# Metabolites in faeces of people with rectal adenocarcinoma before neoadjuvant therapy (negative-ion LC-MS)

Stool was collected from people diagnosed with rectal adenocarcinoma before they began neoadjuvant therapy, frozen, and extracted with methanol for untargeted reverse-phase LC-MS in negative ion mode. Faecal metabolites come from the diet, the host and the gut microbiota, so the profile mixes all three sources. Negative mode favours acidic compounds such as fatty acids, organic acids and bile acid conjugates.

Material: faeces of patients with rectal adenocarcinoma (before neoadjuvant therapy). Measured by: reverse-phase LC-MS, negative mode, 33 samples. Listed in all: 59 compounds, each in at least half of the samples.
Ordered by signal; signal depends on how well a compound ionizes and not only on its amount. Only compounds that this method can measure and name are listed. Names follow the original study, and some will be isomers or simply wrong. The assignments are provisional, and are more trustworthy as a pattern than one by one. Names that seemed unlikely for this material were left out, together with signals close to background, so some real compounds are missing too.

rank	compound
1	Arachidonic acid
2	Docosapentaenoic acid
3	Docosahexaenoic acid
4	N-Acetylneuraminic acid
5	Palmitoleic acid
6	Palmitic acid
7	Methionine
8	Glutamine
9	Citric acid
10	FA 20:2
11	Leucine
12	Uracil
13	N-Acetylglutamine
14	3-Methyl-2-oxovaleric acid
15	Glucuronic acid
16	Ferulic acid
17	Tyrosine
18	Citrulline
19	Pantothenic acid
20	2-Aminoadipic acid
21	Mannose
22	Malic acid
23	Gluconic acid
24	N-Acetylglucosamine
25	Pyroglutamic acid
26	Uridine
27	4-Pyridoxic acid
28	Myristic acid
29	Glutaric acid
30	N-Acetylornithine
31	2-Oxobutanoic acid
32	Taurine
33	Deoxyuridine
34	Phenyllactic acid
35	4-Acetamidobutanoic acid
36	FA 13:0
37	Hippuric acid
38	Kynurenic acid
39	Dodecanedioic acid
40	Deoxyguanosine
41	2-Oxoglutaric acid
42	3-Methylxanthine
43	Xylitol
44	3-Hydroxybutyric acid
45	gamma-Glu-Ala
46	Dihydrocaffeic acid
47	Glycochenodeoxycholic acid
48	3-Hydroxybenzoic acid
49	Malonic acid
50	Adenine
51	Inosine
52	Caffeic acid
53	Deoxyinosine
54	Ornithine
55	Glyceric acid
56	Diaminopimelic acid
57	Phenylacetylglutamine
58	Hexadecanedioic acid
59	Xanthosine

Polyunsaturated fatty acids lead the signal: arachidonic, docosapentaenoic and docosahexaenoic acids. The list also holds microbial products such as diaminopimelic acid, a component of bacterial cell walls, and plant phenolics such as ferulic and caffeic acids from the diet, along with dihydrocaffeic acid, which gut bacteria make from caffeic acid. Signal in untargeted LC-MS depends on how well each compound ionizes, and rectal tumours can bleed into stool, so host-derived lipids may be over-represented.